## Metabolites in nasal lavage fluid from healthy children (HILIC LC-MS, positive mode)

Healthy children had both nasal cavities irrigated with sterile saline, and the cell-free lavage supernatant was analysed by untargeted LC-MS in positive mode. They were the control group in a study of Henoch-Schonlein purpura, a childhood IgA vasculitis. Positive mode captures amino acids, nucleosides, carnitines and choline-containing lipids well.

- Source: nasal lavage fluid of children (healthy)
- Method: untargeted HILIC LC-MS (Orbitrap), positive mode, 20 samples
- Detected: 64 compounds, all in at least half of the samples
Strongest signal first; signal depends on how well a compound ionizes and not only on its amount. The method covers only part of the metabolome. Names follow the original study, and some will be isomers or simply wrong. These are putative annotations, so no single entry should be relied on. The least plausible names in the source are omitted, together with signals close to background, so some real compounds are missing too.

Betaine; Hypoxanthine; Choline; Creatinine; Phenylalanine; Leucine; Histidine; Carnitine; ADMA; PC 16:0_18:2; Tryptophan; Adenosine; CAR 3:0; CAR 5:0; Nicotinamide; Adenine; Glutamic acid; SM 34:1;O2; N1-Methyl-2-pyridone-5-carboxamide; PC 16:0_16:0; Serine; CAR 4:0; N6,N6,N6-Trimethyllysine; 5'-Methylthioadenosine; Glutamine; PC 18:0_20:4; Histamine; Glycerophosphocholine; Guanosine; Methionine.
Aspartic acid; PC O-16:0/18:1; 4-Guanidinobutanoic acid; PC P-16:0_18:1; Cer 18:1;O2/16:0; PC 16:0_22:6; Uridine; Sphingosine: found in 12 of 20; 7-Methylguanine; PE 18:0_18:2; Phosphocholine; Cer 18:1;O2/24:1; Proline; Threonine; LPC 18:0: found in 19 of 20; Gly-Pro; PC 16:0_16:1: found in 19 of 20; PE 16:0_18:1: found in 19 of 20; 1-Methylguanosine; CAR 18:0; Dimethylglycine; Cytosine; Inosine: found in 18 of 20; Cer 18:1;O2/22:0: found in 19 of 20; Leu-Ile; CAR 16:0: found in 19 of 20; LPC 18:1: found in 18 of 20; PS 18:0_18:1: found in 19 of 20; CAR 10:0; LPE 18:0: found in 12 of 20.
SM 18:1;O2/14:0: found in 16 of 20; LPC 18:2: found in 18 of 20; LPE P-16:0: found in 10 of 20; LPC P-16:0: found in 13 of 20.

Betaine, choline, hypoxanthine and creatinine are among the most intense signals, with free amino acids, short-chain acylcarnitines and phosphatidylcholines also prominent. Several of these, such as creatinine and carnitines, can enter airway secretions from plasma, and lavage dilution differs between children.